Title: LPE 20:0

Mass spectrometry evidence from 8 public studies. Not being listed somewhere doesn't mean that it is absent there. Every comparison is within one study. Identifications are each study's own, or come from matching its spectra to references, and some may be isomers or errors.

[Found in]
- wing (Bombyx mori) — 1 study
- heart left ventricle (Homo sapiens) — 1 study
- saliva (Homo sapiens) — 1 study
- breast cancer cell lines (Homo sapiens) — 1 study
- tear fluid (Mus musculus) — 1 study
- colon (Mus musculus) — 1 study
- milk (Mus musculus) — 1 study
- ovary (Mytilus edulis) — 1 study
- testis (Mytilus edulis) — 1 study

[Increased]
- pre-IBD (high-fat diet plus antibiotics) vs healthy control, in colon tissue of mice: 2.2-fold (n=6)